Title: Time course of lipid mediators in mouse bronchoalveolar lavage fluid after influenza A X31 or low-dose PR8 infection

C57BL/6 mice were infected intranasally with influenza A virus and bronchoalveolar lavage fluid was sampled 3 to 19 days later. The infections were either X31, a reassortant carrying the H3N2 surface glycoproteins of A/Aichi/2/68 on the internal genes of PR8 and usually milder in mice, or a low dose of the mouse-adapted H1N1 strain A/Puerto Rico/8/34 (PR8). Mock-infected mice sampled at day 18 serve as the uninfected reference. Eicosanoids, docosanoids and linoleic acid metabolites were quantified by targeted LC-MS/MS.

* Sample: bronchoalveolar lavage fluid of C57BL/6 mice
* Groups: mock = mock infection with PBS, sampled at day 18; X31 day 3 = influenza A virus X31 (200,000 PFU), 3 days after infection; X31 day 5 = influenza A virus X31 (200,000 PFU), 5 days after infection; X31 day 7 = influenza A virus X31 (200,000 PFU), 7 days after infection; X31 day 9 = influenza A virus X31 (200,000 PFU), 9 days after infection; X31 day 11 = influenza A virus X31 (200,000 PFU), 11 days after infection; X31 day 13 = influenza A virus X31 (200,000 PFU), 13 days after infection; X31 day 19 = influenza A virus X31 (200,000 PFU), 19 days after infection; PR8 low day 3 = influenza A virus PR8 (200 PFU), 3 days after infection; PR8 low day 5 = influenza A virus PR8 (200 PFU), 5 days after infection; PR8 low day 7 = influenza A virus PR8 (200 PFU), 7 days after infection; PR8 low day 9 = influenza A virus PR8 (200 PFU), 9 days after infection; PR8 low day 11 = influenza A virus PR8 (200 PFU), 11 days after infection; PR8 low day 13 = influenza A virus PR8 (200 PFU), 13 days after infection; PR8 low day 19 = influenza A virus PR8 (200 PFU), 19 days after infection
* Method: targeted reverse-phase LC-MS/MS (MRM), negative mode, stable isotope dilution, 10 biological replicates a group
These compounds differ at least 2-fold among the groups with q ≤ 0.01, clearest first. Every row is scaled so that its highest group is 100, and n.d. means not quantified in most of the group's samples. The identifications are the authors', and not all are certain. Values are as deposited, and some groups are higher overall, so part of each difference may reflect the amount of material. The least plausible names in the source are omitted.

metabolite,mock,X31 day 3,X31 day 5,X31 day 7,X31 day 9,X31 day 11,X31 day 13,X31 day 19,PR8 low day 3,PR8 low day 5,PR8 low day 7,PR8 low day 9,PR8 low day 11,PR8 low day 13,PR8 low day 19
"14,15-DiHETrE",13,9,13,30,12,16,13,8,13,15,100,42,29,23,6
"19,20-DiHDPA",11,32,26,59,24,25,15,7,34,34,100,73,58,45,6
Adrenic acid,6,100,79,77,39,20,15,9,41,38,83,64,31,19,8
"11,12-DiHETrE",11,5,10,29,10,19,11,7,14,14,100,43,21,22,4
"12,13-EpOME",22,16,21,34,14,16,13,8,21,19,100,39,32,25,11
"9,10-EpOME",19,15,19,23,7,12,13,12,24,18,100,25,13,14,11
tetranor-12R-HETE,17,5,27,53,38,67,33,8,10,13,86,56,100,67,12
9-HOTrE,22,6,20,55,23,41,7,10,12,21,75,100,91,38,12
"9,10-DiHOME",27,14,23,42,18,25,18,12,20,24,100,49,41,36,12
"12,13-DiHOME",25,14,28,60,33,47,21,12,20,24,100,66,75,55,16
13-HODE,26,18,34,56,30,32,18,10,24,21,100,86,76,54,18
LTB4,100,11,17,9,12,64,19,25,20,17,8,8,6,6,11
"5,6-EET",28,51,59,38,7,13,6,27,65,33,100,47,19,8,9
Arachidonic acid,22,100,84,65,40,34,27,24,60,48,80,66,43,33,23
Prostaglandin E2,16,88,61,26,10,15,28,28,100,46,36,26,16,16,23
9-HODE,31,24,31,40,16,27,16,25,30,25,100,66,53,34,21
11-HETE,34,92,68,45,20,28,27,47,100,42,62,53,35,30,31
13-OxoODE,18,45,50,63,29,39,33,24,38,35,100,46,42,38,28
Prostaglandin F2alpha,50,97,59,36,16,26,37,53,100,55,50,38,27,32,59
17-HDoHE,15,20,46,90,32,52,48,21,35,21,100,71,43,31,20
15-HETrE,31,81,75,80,46,53,53,41,100,50,80,78,49,51,34
16-HDoHE,41,31,58,100,53,88,71,50,38,28,83,73,48,50,43
"13,14-Dihydro-15-keto-PGE2",29,93,60,50,24,27,27,38,100,58,79,63,45,28,20
13-HDoHE,23,28,53,50,29,32,25,25,31,22,100,62,61,44,21
6-keto-Prostaglandin F1alpha,30,86,15,35,12,10,16,17,100,20,24,37,14,17,15
8-HDoHE,24,41,58,100,43,81,66,34,49,21,67,65,41,47,35
5-HETE,100,71,71,56,30,51,47,57,81,59,69,50,42,49,45
"6,15-Diketo-13,14-dihydro-PGF1a",20,52,26,44,14,17,19,21,100,33,30,53,19,26,16
12-HEPE,87,43,51,81,60,100,54,59,72,28,59,74,52,58,22
12-HETE,41,39,59,60,58,100,59,51,40,44,38,38,40,29,30

Cytochrome P450-derived diols and epoxides (14,15- and 11,12-DiHETrE, 19,20-DiHDPA, the EpOMEs and DiHOMEs) and the HODEs all peak at day 7 after low-dose PR8. Arachidonic and adrenic acid instead peak early, on day 3 after X31. LTB4 is highest in the mock group. Because the only uninfected reference was sampled at day 18, it is not matched to each time point. Leakage of plasma into injured airspaces may also contribute to the rises.